Title: TG 16:0_38:4

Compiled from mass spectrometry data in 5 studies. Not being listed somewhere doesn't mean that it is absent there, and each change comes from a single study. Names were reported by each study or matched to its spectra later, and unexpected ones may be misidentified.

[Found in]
* N/TERT-1 cells (Homo sapiens) [1 study]
* blood serum (Homo sapiens) [1 study]
* blood plasma (Homo sapiens) [1 study]
* breast cancer cell lines (Homo sapiens) [1 study]
* EO771 cells (Mus musculus) [1 study]